Phospholipid species in Saccharomyces cerevisiae expressing vacuole-targeted CFAse compared with an empty-vector control

An mCherry-tagged version of the bacterial cyclopropane-fatty-acyl phospholipid synthase (CFAse) was fused to full-length Vac8 to place it at the yeast vacuole. CFAse uses S-adenosyl methionine to add a methylene bridge across fatty acyl double bonds, producing cyclopropane lipids that are 14 Da heavier. Whole-cell phospholipids from these cells were compared with those from cells carrying an empty vector.

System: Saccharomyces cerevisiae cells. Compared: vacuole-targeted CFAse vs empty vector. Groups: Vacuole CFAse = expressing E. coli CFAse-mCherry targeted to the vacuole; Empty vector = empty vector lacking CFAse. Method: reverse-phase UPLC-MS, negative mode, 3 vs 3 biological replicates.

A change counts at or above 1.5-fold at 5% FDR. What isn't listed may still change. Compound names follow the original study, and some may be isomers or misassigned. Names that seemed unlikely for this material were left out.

Of 9 compounds compared, 1 was higher and 2 lower in “Vacuole CFAse” than in “Empty vector”.

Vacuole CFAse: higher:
  PG 32:1  2.4-fold, 3/3 agree

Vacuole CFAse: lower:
  PI 32:2  2.3-fold, 3/3 agree
  PI 32:1  1.8-fold, 3/3 agree

The two PI species both decline, consistent with part of each being converted into its cyclopropane form. PG 32:1 rises, but it is barely detected in these cells, so that single change is less secure than the PI decreases.